== Metabolites in left ventricle of rats with post-infarction heart failure after treadmill training versus sedentary (HILIC LC-MS, positive mode) ==

Rats developed heart failure after permanent ligation of the left anterior descending coronary artery. Some then ran on a treadmill at 50–60% of their maximal capacity for 60 min a day, 5 days a week, for 8 weeks, while others stayed sedentary. The anterior wall of the left ventricle was then profiled by untargeted hydrophilic-interaction LC-MS.

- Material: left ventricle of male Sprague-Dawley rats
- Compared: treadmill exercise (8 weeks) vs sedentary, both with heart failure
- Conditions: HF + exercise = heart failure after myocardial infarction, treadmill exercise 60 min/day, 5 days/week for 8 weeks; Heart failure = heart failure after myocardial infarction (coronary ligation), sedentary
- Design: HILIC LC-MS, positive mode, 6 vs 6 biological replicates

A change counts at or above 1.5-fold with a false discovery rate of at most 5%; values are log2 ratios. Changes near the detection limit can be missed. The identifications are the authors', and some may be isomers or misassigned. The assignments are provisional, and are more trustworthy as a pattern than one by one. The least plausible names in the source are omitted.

Of 76 compounds compared, none was higher and 1 lower in “HF + exercise” than in “Heart failure”.

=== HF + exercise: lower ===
Dimethylglycine: -2.5, 6/6 agree.

Dimethylglycine, an intermediate of choline and betaine breakdown to glycine, is lower in trained hearts. Training was moderate and chronic, and the tissue was taken after a course of exercise sessions, not during a single bout.